## UDP-xylose

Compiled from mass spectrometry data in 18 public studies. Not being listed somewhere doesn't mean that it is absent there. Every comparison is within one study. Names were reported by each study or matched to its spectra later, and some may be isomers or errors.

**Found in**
A549 cells (Homo sapiens); 2 studies
leaf (Arabidopsis thaliana); 1 study
leaf (Arabidopsis thaliana with Pseudomonas syringae); 1 study
leaf (Avena sativa); 1 study
cultured cells (Chlorella); 1 study
cultured cells (Chromochloris zofingiensis); 1 study
tuber (Dioscorea polystachya); 1 study
leaf (Ginkgo biloba); 1 study
engineered heart tissue (Homo sapiens); 1 study
A549 cells (Homo sapiens with Alphainfluenzavirus influenzae); 1 study
H1975 cells (Homo sapiens); 1 study
bud (Lycium barbarum); 1 study
tumor-associated macrophages (Mus musculus); 1 study
heart left ventricle (Mus musculus); 1 study
liver (Mus musculus); 1 study
rhizome (Paris fargesii); 1 study
rhizome (Paris forrestii); 1 study
rhizome (Paris polyphylla); 1 study
rhizome (Paris polyphylla var. yunnanensis); 1 study
shoot (Solanum tuberosum); 1 study
leaf (Zea mays); 1 study

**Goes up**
human A549 lung carcinoma cells; Newcastle disease virus infection (MOI 3, 24 h) vs mock: 3.1x (n=5)
human A549 lung adenocarcinoma cells; influenza A H1N1 (WSN) infection vs mock: 5.1x (n=6)
rosette leaves of four-week-old Arabidopsis thaliana plants; P. syringae infection 12 h vs 0 h, Col-0: 2.4x (n=6)